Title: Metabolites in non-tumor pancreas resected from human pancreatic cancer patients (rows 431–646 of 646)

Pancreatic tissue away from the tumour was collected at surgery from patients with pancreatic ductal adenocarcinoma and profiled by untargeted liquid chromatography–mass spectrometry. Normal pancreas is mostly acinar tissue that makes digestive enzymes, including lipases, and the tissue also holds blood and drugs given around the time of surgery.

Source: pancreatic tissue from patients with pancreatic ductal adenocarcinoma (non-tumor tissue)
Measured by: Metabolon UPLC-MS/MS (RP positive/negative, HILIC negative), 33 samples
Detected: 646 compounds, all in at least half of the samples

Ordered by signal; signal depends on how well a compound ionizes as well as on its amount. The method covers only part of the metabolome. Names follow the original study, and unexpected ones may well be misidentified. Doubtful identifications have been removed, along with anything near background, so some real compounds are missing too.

Molecule	Detected in
CAR 15:0 (tentative)	29/33
Sebacic acid	31/33
gamma-Glu-Lys	33/33
Cys-Gly	26/33
CMP-N-acetylneuraminic acid	25/33
Sarcosine	18/33
Monoethylglycinexylidide	28/33
2,3-Bisphosphoglyceric acid	31/33
Octadecenedioic acid	33/33
CAR 10:0;OH	27/33
Salicylic acid	29/33
CAR 20:3 (tentative)	29/33
Azelaic acid	26/33
Saccharopine	24/33
CAR 12:1	31/33
3'-AMP	26/33
Perfluorooctanesulfonic acid	31/33
O-Sulfotyrosine	33/33
1-Methyladenosine	30/33
12-HHTrE	32/33
Acetylglycine	32/33
FA 24:6	24/33
gamma-Glu-Met	31/33
GDP-fucose	26/33
N-Acetylputrescine	32/33
Deoxyuridine	26/33
3-Hydroxydodecanoic acid	31/33
Stearoyl ethanolamide	33/33
FA 16:3	33/33
2,3-Dihydroxy-2-methylbutanoic acid	21/33
1-Carboxyethylphenylalanine	32/33
Maltotetraose	33/33
Adenylyl-(3'-5')-uridine	30/33
Homostachydrine (tentative)	29/33
N1-Methyl-4-pyridone-3-carboxamide	32/33
1-Carboxyethylvaline	32/33
Cer 18:1;O2/18:0 (tentative)	32/33
Androstenediol disulfate	31/33
Dihydrouridine	33/33
Cer 32:1;O2 (tentative)	33/33
Indoxyl sulfate	31/33
NMN	30/33
4-Guanidinobutanoic acid	33/33
Oleoyl ethanolamide	32/33
Sphingadienine	31/33
3-Methylglutaric acid or 2-Methylglutaric acid	19/33
Pregnenediol disulfate (tentative)	31/33
Taurochenodeoxycholic acid 3-sulfate	24/33
gamma-Glu-Leu	33/33
Sphinganine	32/33
cis-3,4-Methyleneheptanoylcarnitine	33/33
Glycochenodeoxycholic acid 3-sulfate	27/33
SM 40:3;O2 (tentative)	33/33
CAR 22:2 (tentative)	25/33
gamma-Glu-Val	30/33
epsilon-(gamma-Glutamyl)lysine	33/33
FA 10:1 (tentative)	26/33
Theophylline	26/33
gamma-Glu-His	28/33
Dehydroepiandrosterone sulfate	31/33
GDP	27/33
Ribose	17/33
Phytosphingosine	33/33
Methyl 4-hydroxybenzoate sulfate	30/33
Taurocholenate sulfate (tentative)	26/33
3-Hydroxyhexanoic acid	31/33
Pi-Methylimidazoleacetic acid	29/33
Cysteinylglycine disulfide (tentative)	27/33
gamma-Glu-Cys	21/33
S-Methylcysteine	31/33
3-Hydroxystachydrine (tentative)	26/33
Adenosine 3',5'-diphosphate	29/33
N-Acetylglutamine	32/33
7-Methylguanine	33/33
Cholest-4-en-3-one	31/33
Phosphocreatine	19/33
Sulfolithocholylglycine (tentative)	29/33
N-Oleoyl taurine	30/33
N-Acetyltaurine	26/33
Imidazolelactic acid	33/33
Butyric acid or Isobutyric acid	20/33
5-Acetylamino-6-amino-3-methyluracil	17/33
Phenylpyruvic acid	22/33
Hydroxyasparagine	31/33
ADP-ribose	32/33
SM 32:2;O2 (tentative)	32/33
SPB 16:1;O2 (tentative)	33/33
Tiglylcarnitine	30/33
CAR 18:3 (tentative)	25/33
1-Methyl-4-imidazoleacetic acid	33/33
Biliverdin	28/33
3'-GMP	19/33
5-Hydroxylysine	22/33
Xanthosine	33/33
HexCer 18:1;O2/18:0	25/33
Glycoursodeoxycholic acid	22/33
Carotene diol	21/33
Piperine	20/33
CAR 24:1 (tentative)	27/33
3-Hydroxyoctanoic acid	30/33
Norfentanyl	18/33
S-(1,2-Dicarboxyethyl)glutathione	25/33
Adenosine 2'-phosphate	27/33
1-Carboxyethylisoleucine	32/33
2-Methylcitric acid or Homocitric acid	32/33
2-Hydroxydecanoic acid	31/33
3-Amino-2-piperidone	30/33
8-Hydroxyoctanoic acid	25/33
SM 18:0;O2/14:0 (tentative)	30/33
Nicotinamide riboside	28/33
CAR 10:1	31/33
Oleoylcholine	27/33
3-Hydroxybutyrylglycine	31/33
N-Stearoyltaurine	27/33
gamma-Glu-Phe	30/33
CAR 24:0 (tentative)	24/33
Imidazoleacetic acid	26/33
1-Carboxyethyltyrosine	27/33
CAR 22:4 (tentative)	25/33
Homocitrulline	31/33
Pro-Gly	25/33
Methionine sulfone	28/33
Glycodeoxycholic acid 3-sulfate	24/33
Dihydrothymine	28/33
CAR 22:0 (tentative)	22/33
Taurolithocholic acid 3-sulfate	26/33
Putrescine	23/33
Indolelactic acid	27/33
Phenyllactic acid	26/33
CAR 22:3 (tentative)	24/33
Acisoga	24/33
gamma-Glu-Trp	25/33
CAR 3:0;DC	25/33
DG 18:2_20:4 (tentative)	19/33
Pyridoxamine 5'-phosphate	22/33
PS 16:0_20:4	25/33
Androsterone sulfate	23/33
Bilirubin	20/33
N-Acetylhistidine	27/33
CAR 4:0;DC	19/33
N5-Acetylornithine	26/33
3-Hydroxyhexanoylcarnitine	30/33
PC 18:2_18:3 (tentative)	25/33
Catechol sulfate	21/33
3-Ureidopropionic acid	32/33
Leu-Gly	25/33
Xanthosine 5'-monophosphate	28/33
3-Methylxanthine	19/33
Gly-Val	25/33
Cortisol	24/33
CAR 5:0;DC	25/33
Leu-Gln (tentative)	22/33
Val-Gln	24/33
2'-O-Methylcytidine	21/33
Pyridoxal	24/33
CAR 10:0	18/33
Cer 18:0;O2/16:0	27/33
Quinolinic acid	21/33
UTP	25/33
Deoxyinosine	31/33
N1,N8-Diacetylspermidine (tentative)	25/33
Pyridoxamine	19/33
Cholic acid	33/33
Imidazolepropionic acid	26/33
1-Methylinosine	27/33
2-Hydroxy-3-methylpentanoic acid	23/33
Uridylyl-(3'-5')-uridine	23/33
SM 31:1;O2 (tentative)	24/33
2-Hydroxynervonic acid (tentative)	23/33
Thiamine pyrophosphate	23/33
N1-Acetylspermine	21/33
Riboflavin	26/33
N6-Carboxymethyllysine	27/33
6-keto-Prostaglandin F1alpha	19/33
2-Hydroxyisocaproic acid	22/33
SM 18:2;O2/23:1 (tentative)	24/33
FA 10:1	20/33
Palmitoylcholine	22/33
Indole-3-acetic acid	27/33
Cysteinesulfinic acid	28/33
Val-Gly	20/33
N6-Acetyllysine	23/33
CDP	23/33
Adenylyladenosine (tentative)	25/33
N-Palmitoylglycine	22/33
5-Methyluridine	30/33
Pregnenetriol disulfate (tentative)	23/33
Prostaglandin E2	21/33
N2,N2-Dimethylguanosine	25/33
gamma-Glu-Ile (tentative)	20/33
Cortisone	25/33
Pregnenediol sulfate (tentative)	24/33
3-Methylcytidine	23/33
Deoxycholic acid	19/33
N-Acetylarginine	19/33
CAR 22:5 (tentative)	17/33
CAR 8:0;DC	21/33
CAR 26:1 (tentative)	17/33
7alpha-Hydroxy-3-oxo-4-cholestenoic acid	20/33
4-Methylcatechol sulfate	19/33
Chenodeoxycholic acid	19/33
Octadecadienedioic acid (tentative)	21/33
N6-Carbamoylthreonyladenosine	22/33
FMN	22/33
Tyr-Gly	21/33
Dihydroxyacetone phosphate	17/33
4-Hydroxyhippuric acid	22/33
Cytosine	18/33
N-Acetylmethionine sulfoxide	19/33
4-Pyridoxic acid	22/33
5alpha-Androstane-3beta,17beta-diol disulfate	19/33
2'-O-Methyluridine	20/33
4-Hydroxyphenylacetylglutamine	19/33
Deoxyguanosine	18/33
3-(3-Amino-3-carboxypropyl)uridine (tentative)	17/33
1,7-Dimethyluric acid	17/33